Gulonolactone

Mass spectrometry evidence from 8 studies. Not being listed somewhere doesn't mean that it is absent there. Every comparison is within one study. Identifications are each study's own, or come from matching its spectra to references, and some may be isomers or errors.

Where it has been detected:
* blood plasma (Homo sapiens) [2 studies]
* liver (Mus musculus) [2 studies]
* blood plasma (Bos taurus) [1 study]
* liver (Gallus gallus) [1 study]
* blood serum (Mus musculus) [1 study]
* urine (Mus musculus) [1 study]